# 10Z-Nonadecenoic acid

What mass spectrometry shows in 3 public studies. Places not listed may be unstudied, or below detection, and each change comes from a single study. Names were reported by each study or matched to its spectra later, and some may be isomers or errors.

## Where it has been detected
blood plasma (Homo sapiens) [1 study]
colon (Homo sapiens) [1 study]
liver (Mus musculus) [1 study]